**Haemolymph metabolites of bumblebees fed Lactobacillus apis versus unsupplemented bees**

Three-day-old Bombus terrestris workers got pollen and sucrose solution for nine days. For one group the sucrose carried live Lactobacillus apis, a Firm-5 gut symbiont linked to better long-term memory in bumblebees. For the other group it held no bacteria. Haemolymph was pooled from 11–14 bees of one colony per sample and profiled by untargeted negative-mode LC-MS/MS.

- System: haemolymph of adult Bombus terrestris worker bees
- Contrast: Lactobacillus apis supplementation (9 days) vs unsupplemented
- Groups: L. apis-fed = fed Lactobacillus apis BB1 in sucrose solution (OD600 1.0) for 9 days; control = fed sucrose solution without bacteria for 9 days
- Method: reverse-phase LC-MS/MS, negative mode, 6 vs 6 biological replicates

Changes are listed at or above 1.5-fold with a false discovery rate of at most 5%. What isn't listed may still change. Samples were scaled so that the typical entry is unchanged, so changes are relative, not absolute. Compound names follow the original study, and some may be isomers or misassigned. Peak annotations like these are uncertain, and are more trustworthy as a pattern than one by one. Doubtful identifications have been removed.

Of 75 compounds tested, 12 were higher and none lower in “L. apis-fed” than in “control”.

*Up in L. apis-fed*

| name | factor | same direction in |
| --- | --- | --- |
| LPE 16:1 | 12x | 6/6 |
| LPS 18:2 | 5.8x | 6/6 |
| LPI 16:0 | 5.1x | 6/6 |
| LPA 18:1 | 3.7x | 6/6 |
| LPC 18:2 | 3.4x | 6/6 |
| LPI 18:2 | 3.1x | 6/6 |
| LPC 18:1 | 2.9x | 6/6 |
| LPE 18:2 | 2.8x | 6/6 |
| LPI 18:1 | 2.6x | 6/6 |
| LPC 16:0 | 2.2x | 6/6 |
| LPS 18:1 | 2.1x | 6/6 |
| LPE 18:3 | 1.9x | 6/6 |

The changed compounds listed here are all lysophospholipids. They span several head groups (LPE, LPS, LPI, LPA, LPC), mostly with 16- or 18-carbon chains, and all are higher in the bacteria-fed bees. Haemolymph taken from a head incision may carry some tissue material, and the annotations are untargeted matches.